FACS sorting versus direct pelleting: lipids and acylcarnitines in mouse peritoneal macrophages (positive-mode LC-MS)

Thioglycollate-elicited peritoneal macrophages from C57BL/6 mice were either pelleted and snap-frozen directly or resuspended and passed unstained through a FACS sorter before freezing. Extracts were profiled by reversed-phase LC-MS in positive ion mode, which captures choline-containing lipids and acylcarnitines well. Acylcarnitines carry fatty acids into mitochondria for oxidation.

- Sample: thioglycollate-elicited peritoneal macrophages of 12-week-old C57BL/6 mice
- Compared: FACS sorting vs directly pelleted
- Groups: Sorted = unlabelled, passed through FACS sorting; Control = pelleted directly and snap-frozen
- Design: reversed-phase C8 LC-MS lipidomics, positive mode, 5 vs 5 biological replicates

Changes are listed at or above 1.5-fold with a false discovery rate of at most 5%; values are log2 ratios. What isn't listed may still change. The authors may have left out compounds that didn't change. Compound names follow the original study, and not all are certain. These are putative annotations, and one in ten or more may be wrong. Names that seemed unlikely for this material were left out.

Of 33 compounds compared, 2 were higher and 26 lower in “Sorted” than in “Control”.

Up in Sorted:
- PC P-34:2 — +0.9, q=0.02
- PC P-36:4 — +0.8, q=0.02

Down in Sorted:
- PE P-40:6 — -2.0, q=0.02
- Carnitine — -1.5, q=0.04
- CAR 3:0 — -1.3, q=0.02
- CAR 4:0;OH — -1.2, q=0.04
- CAR 18:2 — -1.2, q=0.03
- PE 38:4 — -1.1, q=0.03
- PE 34:1 — -1.1, q=0.03
- Phosphocholine — -1.0, q=0.04
- PE P-36:1 — -0.9, q=0.05
- CAR 18:0 — -0.9, q=0.02
- LPC 14:0 — -0.9, q=0.02
- PS 40:5 — -0.9, q=0.02
- CAR 16:1 — -0.9, q=0.03
- PC P-40:6 — -0.8, q=0.02
- CAR 18:1 — -0.8, q=0.02
- CAR 14:0 — -0.8, q=0.03
- PC 40:6 — -0.8, q=0.03
- PE P-34:2 — -0.8, q=0.03
- SM 40:2;O2 — -0.8, q=0.03
- PE 38:3 — -0.8, q=0.03
- Phenylalanine — -0.7, q=0.03
- PE P-38:5 — -0.6, q=0.03
- LPC 20:4 — -0.6, q=0.03
- PE 38:6 — -0.6, q=0.03
- PE P-40:5 — -0.6, q=0.03
- PS 40:4 — -0.6, q=0.03

Free carnitine and a range of short- and long-chain acylcarnitines are lower in sorted cells, as are phosphocholine and many ethanolamine phospholipids and plasmalogens. Two choline plasmalogens, PC P-34:2 and PC P-36:4, are higher.